PC P-40:7

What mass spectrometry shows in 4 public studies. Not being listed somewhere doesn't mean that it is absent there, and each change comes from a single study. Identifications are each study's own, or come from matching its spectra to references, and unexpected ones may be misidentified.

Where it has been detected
- heart (Mus musculus)  2 studies
- blood plasma (Homo sapiens)  1 study
- gastrocnemius muscle (Mus musculus)  1 study

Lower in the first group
- heart of mice; nicotinamide riboside chow (8 weeks) vs control chow, Taz knockout: 1.8× (n=6)